Cyclo(Leu-Phe)

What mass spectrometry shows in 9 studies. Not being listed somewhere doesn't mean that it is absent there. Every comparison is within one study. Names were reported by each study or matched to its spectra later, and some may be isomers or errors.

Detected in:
- feces (Homo sapiens)  2 studies
- feces (Mus musculus)  2 studies
- cecal contents (Gallus gallus)  1 study
- intestinal contents (Mus musculus)  1 study
- feces (Rattus norvegicus)  1 study
- cultured cells (Streptomyces coelicolor)  1 study

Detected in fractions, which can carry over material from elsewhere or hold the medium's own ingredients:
- cultured cells, culture medium (Enterococcus faecium)  1 study

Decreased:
- 24 h fasting vs ad libitum feeding, in intestinal contents of male C57BL/6J mice: 4.7× (n=5)